**PE O-16:1_22:5**

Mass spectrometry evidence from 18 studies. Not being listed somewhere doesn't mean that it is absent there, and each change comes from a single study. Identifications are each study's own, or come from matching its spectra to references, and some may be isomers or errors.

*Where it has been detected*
heart (Mus musculus): 3 studies
blood plasma (Bos taurus): 2 studies
kidney marrow (Danio rerio): 1 study
blood serum (Homo sapiens): 1 study
HCT116 cells (Homo sapiens): 1 study
blood plasma (Homo sapiens): 1 study
LIM1215 cells (Homo sapiens): 1 study
NCI-H460 cells (Homo sapiens): 1 study
OVCAR-8 cells (Homo sapiens): 1 study
786-O cells (Homo sapiens): 1 study
PANC-1 cells (Homo sapiens): 1 study
skin wound (Mus musculus): 1 study
CD8-positive T cells (Mus musculus): 1 study
megakaryocytes (Mus musculus): 1 study
abdominal aorta (Oryctolagus cuniculus): 1 study
liver (Sus scrofa): 1 study

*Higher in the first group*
splenic CD8+ T cells from 8-week-old C57BL/6J mice, cultured in vitro | 12 h activation vs naive (0 h) | 1.6-fold (n=3)
splenic CD8+ T cells from 8-week-old C57BL/6J mice, cultured in vitro | 24 h activation vs naive (0 h) | 2.6-fold (n=3)
splenic CD8+ T cells from 8-week-old C57BL/6J mice, cultured in vitro | 48 h activation vs naive (0 h) | 1.6-fold (n=3)
splenic CD8+ T cells from 8-week-old C57BL/6J mice, cultured in vitro | 96 h after activation vs naive (0 h) | 2.1-fold (n=3)
heart tissue of mice | two-hit HFpEF (high-fat diet + L-NAME) vs control | 2.3-fold (n=3)
megakaryocytes from bone marrow of C57BL/6J mice | day 7 thrombopoietin culture vs freshly isolated day 0 | 2.5-fold (n=3)

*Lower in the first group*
megakaryocytes from bone marrow of C57BL/6J mice | FSG67 vs DMSO vehicle, both 7 days with thrombopoietin | 2.9-fold (n=3)
megakaryocytes from bone marrow of C57BL/6J mice | Triacsin C vs DMSO vehicle, both 7 days with thrombopoietin | 3.1-fold (n=3)